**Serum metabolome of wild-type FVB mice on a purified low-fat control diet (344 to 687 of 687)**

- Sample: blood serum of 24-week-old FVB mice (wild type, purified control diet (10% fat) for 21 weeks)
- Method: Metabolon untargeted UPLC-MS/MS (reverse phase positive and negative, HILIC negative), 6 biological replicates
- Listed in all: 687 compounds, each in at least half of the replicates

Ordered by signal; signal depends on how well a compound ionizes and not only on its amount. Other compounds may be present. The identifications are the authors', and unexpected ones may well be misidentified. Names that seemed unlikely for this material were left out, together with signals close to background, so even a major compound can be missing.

- 2-Hydroxyglutaric acid
- 4-Hydroxyphenylpyruvic acid
- 2-Hydroxyoleic acid
- N-Acetylglutamic acid
- Linoleoylcholine (tentative)
- 4-Guanidinobutanoic acid
- FA 24:6
- 5-Hydroxylysine
- N-Acetyltaurine
- FA 12:1
- CAR 20:1 (tentative)
- Cysteine
- Ribose 1-phosphate
- p-Cresol glucuronide (tentative)
- Stearoylcholine (tentative)
- gamma-Glu-His
- 1-Methylhistamine
- LPI 18:1
- CAR 6:0;DC
- Heme
- 3-Hydroxyhexadecanoic acid
- Quinolinic acid
- 5-Methylthioribose
- PI 18:0_18:2
- Nicotinic acid riboside
- CAR 18:2 (tentative)
- gamma-Glu-Ala
- 4-Vinylphenol sulfate
- Glycerophosphoglycerol
- Sphingosine
- N-Acetyl-1-methylhistidine (tentative)
- Tricarballylic acid
- Caprylic acid
- 3-Hydroxyoleic acid (tentative)
- Oleoylcholine
- 4-Pyridoxic acid
- Stachydrine
- 1-Pyrroline-5-carboxylic acid
- LPG 18:2 (tentative)
- Taurocholic acid
- N-Acetyltryptophan
- 2'-O-Methylcytidine
- Benzoic acid
- LPE P-18:1 (tentative)
- N-Acetylasparagine
- Pro-Gly
- Dihydroorotic acid
- Pimeloylcarnitine or 3-Methyladipoylcarnitine
- CAR 20:0 (tentative)
- LPG 18:1 (tentative)
- LPE P-18:0 (tentative)
- Dihydrouridine
- Adipic acid
- Stearoyl ethanolamide
- Oleoyl ethanolamide
- Ascorbic acid 2-sulfate
- epsilon-(gamma-Glutamyl)lysine
- Stearidonic acid
- FA 12:1 (tentative)
- SM 32:2;O2 (tentative)
- Sphinganine
- 4-Acetamidobutanoic acid
- 3-Hydroxymyristic acid
- CAR 5:0;DC
- Caproic acid
- N-Formylanthranilic acid
- gamma-Glu-Glu
- FA 11:1
- SM 43:1;O2 (tentative)
- DG 18:2_20:4 (tentative)
- Arabitol or Xylitol
- 3-Hydroxydodecanoic acid
- N-Acetylleucine
- Ribose
- PE 18:1_18:2 (tentative)
- N-Formylmethionine
- Butyrylglycine
- 12-HHTrE
- Thymidine
- Succinoyltaurine
- Erythritol
- SM 36:0;O2 (tentative)
- N-Acetyltyrosine
- Hypotaurine
- Deoxycytidine
- HexCer 18:1;O2/18:0
- N-Acetylthreonine
- CMP
- 3-Aminoisobutyric acid
- N-Glycolylneuraminic acid
- Imidazoleacetic acid
- CAR 12:0
- CAR 8:0
- DG 18:1_20:4 (tentative)
- 5-Methyl-2'-deoxycytidine
- Creatinine
- Isovalerylglycine
- Docosahexaenoylcholine
- N-Acetylmethionine
- Cholic acid
- 3-Hydroxydecanoic acid
- CAR 17:0 (tentative)
- Deoxyuridine
- MG 20:4
- N-Acetylhistidine
- Mevalonic acid
- Palmitoylethanolamide
- Isocitric lactone
- MG 20:3
- N1-Methyl-2-pyridone-5-carboxamide
- CAR 20:4
- 2-Hydroxy-4-(methylthio)butanoic acid
- Hydroxyasparagine
- 3-Methylglutaconic acid
- Tauromuricholic acid
- FA 22:2
- Cer 18:0;O2/16:0
- gamma-Glu-Trp
- Galactosylhydroxylysine
- Kynurenic acid
- N-Methylproline
- MG 18:3
- S-Sulfocysteine
- PE 18:2_20:4 (tentative)
- beta-Muricholic acid
- FA 10:1 (tentative)
- Isocaproylglycine
- Argininosuccinic acid
- Indole-3-propionic acid
- N-Acetylputrescine
- 12,13-DiHOME
- 2-Hydroxy-3-methylpentanoic acid
- Anthranilic acid
- Tartronic acid
- N6-Acetyllysine
- Guanosine
- Anserine
- Propionylglycine
- 3-Hydroxy-2-ethylpropionic acid
- CAR 6:0;OH
- CAR 24:0 (tentative)
- IMP
- 3-Methylcytidine
- Kojibiose
- 2,3-Dihydroxyisovaleric acid
- 3-Methylhistidine
- LPG 16:0 (tentative)
- Indole-3-carboxaldehyde
- CAR 20:2 (tentative)
- CAR 12:1
- Cer 18:0;O3/16:0
- 1-Carboxyethylvaline
- Ribitol
- Sphingadienine
- Butyric acid
- MG 22:6
- Cholest-4-en-3-one
- Guanidoacetic acid
- SM 31:1;O2 (tentative)
- Valerylglycine
- Pi-Methylimidazoleacetic acid
- N1-Acetylspermidine or N8-Acetylspermidine
- FA 22:3
- N-Oleoyl taurine
- LPA 18:2 (tentative)
- Bilirubin (tentative)
- 1-Carboxyethylphenylalanine
- Lanthionine
- Cer 18:1;O2/18:0 (tentative)
- CAR 24:1 (tentative)
- Gly-Val
- PE P-16:0/18:2 (tentative)
- Cysteinylglycine disulfide (tentative)
- Glycerophosphoinositol (tentative)
- Galactonic acid
- 3-Amino-2-piperidone
- 1-Carboxyethylleucine
- 3-Hydroxyoctanoic acid
- 7alpha-Hydroxy-3-oxo-4-cholestenoic acid
- DG 16:0_18:1 (tentative)
- Phenyllactic acid
- Hydantoin-5-propionic acid
- Octadecanedioic acid
- Putrescine
- 3-Ureidoisobutyric acid
- Hexadecanedioic acid
- MG 14:0
- Dimethyl sulfone
- N-Acetylaspartylglutamic acid
- CAR 10:0
- Tetradecanedioic acid
- Heptanoic acid
- Hypoxanthine
- 4-Hydroxyhippuric acid
- SM 33:2;O2 (tentative)
- Deoxycholic acid
- 2-Hydroxyeicosanoic acid (tentative)
- Taurodeoxycholic acid
- Xanthosine
- Urocanic acid
- 3-Hydroxyisovaleric acid
- CAR 18:1;OH
- 9,10-DiHOME
- N-Palmitoyltaurine
- Azelaic acid
- 4-Hydroxyphenylacetic acid sulfate
- CAR 10:1
- Arabinose
- N-Acetylisoputreanine
- Octadecenedioic acid
- N-Acetylcitrulline
- Salicylic acid
- Allantoic acid
- Isovaleric acid
- 4-Methylcatechol sulfate
- 1-Methylinosine
- SM 38:0;O2 (tentative)
- Cysteinesulfinic acid
- FA 16:1;DC (tentative)
- N-Linoleoyltaurine (tentative)
- N-Acetylglucosaminylasparagine
- Methionine sulfone
- Nicotinamide riboside
- CAR 22:0 (tentative)
- 2-Hydroxydecanoic acid
- gamma-Tocopherol or beta-Tocopherol
- Acisoga
- N-Stearoyltaurine
- Linoleoyl ethanolamide
- Phenyl glucuronide
- N-Acetyl-S-(3-hydroxypropyl)cysteine
- 2-Methylcitric acid or Homocitric acid
- 2-Aminooctanoic acid
- N-Acetylisoleucine
- 2-Hydroxydecanedioic acid
- 2-Hydroxyisocaproic acid
- LPA 20:4
- Thiamine monophosphate
- 3-Indoleglyoxylic acid
- Phenylpyruvic acid
- Phosphocreatine
- N-Acetyl-beta-alanine
- Biliverdin
- N2-Acetyllysine
- 3-Hydroxyhexanoic acid
- Catechol sulfate
- Taurochenodeoxycholic acid
- LPG 18:0
- FA 10:1
- Indoleacetylglycine
- LPA 16:0
- O-Sulfotyrosine
- 1-Methylhistidine
- N2,N6-Diacetyllysine
- Suberic acid
- 2-Butenoylglycine
- Caffeic acid sulfate
- 5-Hydroxyhexanoic acid
- S-Methylglutathione
- Dihydrocaffeic acid sulfate
- Eicosanedioic acid
- Capryloylglycine
- Xanthurenic acid
- 2-Hydroxyoctanoic acid
- alpha-CEHC
- 2-Amino-p-cresol sulfate
- 2,3-Dihydroxy-2-methylbutanoic acid
- Cinnamoylglycine
- Phenylacetyltaurine
- N-Acetylkynurenine
- LPS 18:0 (tentative)
- 7-Ketodeoxycholic acid
- 5-Methyluridine
- N-Acetylneuraminic acid
- C-Glycosyltryptophan
- Glycolic acid
- 5-Hydroxyindoleacetic acid
- 3-(3-Hydroxyphenyl)propionic acid sulfate
- Indole-3-acetic acid
- 7-Methylguanine
- 3-Methoxytyrosine
- 1-Carboxyethylisoleucine
- CAR 16:0
- Dihydrouracil
- Succinyladenosine
- SM 18:0;O2/14:0 (tentative)
- N-Acetylvaline
- S-Adenosylhomocysteine
- Sebacic acid
- Taurohyodeoxycholic acid
- 5-Methylcytidine
- Nonadecanedioic acid
- p-Coumaric acid sulfate
- N2,N2-Dimethylguanosine
- Equol sulfate
- N5-Acetylornithine
- 4-Hydroxyphenylacetic acid
- 4-Hydroxybenzaldehyde
- Methyl phosphate
- Valeric acid
- Hydrocinnamic acid
- Thyroxine
- 1-Carboxyethyltyrosine
- Dodecanedioic acid
- N6-Carbamoylthreonyladenosine
- 2'-O-Methyluridine
- Ophthalmic acid
- 6-Oxopiperidine-2-carboxylic acid
- trans-2-Hexenoylglycine
- Thymine
- CAR 16:0;OH
- Heptadecanedioic acid
- Tauroursodeoxycholic acid
- Hexanoyltaurine
- 3-Hydroxysebacic acid
- N-Acetyl-3-methylhistidine (tentative)
- Octadecadienedioic acid (tentative)
- Tetradecadienedioic acid (tentative)
- N4-Acetylcytidine
- Heptanoylglycine
- Dihydrobiopterin
- Biopterin
- Undecanedioic acid
- 4-Ethylphenyl sulfate
- Indole-3-carboxylic acid
- 4-Hydroxycinnamic acid
- 4-Ethylcatechol sulfate
- Phenylpropionylglycine
- Ursodeoxycholic acid
- 2-Methylbutyrylglycine
- 3-Hydroxyicosanoic acid (tentative)
- 2,4-Dimethylphenol sulfate or 2,5-Dimethylphenol sulfate
- Riboflavin
- Phenylacetylglutamine
- FAD
- S-Methylcysteine
- MG 22:6 (tentative)
- N-Formylphenylalanine
- Indoleacrylic acid
- Isobutyrylglycine
- N2,N5-Diacetylornithine
- alpha-Muricholic acid
- 6-Hydroxyindole sulfate
- Oxindole-3-acetic acid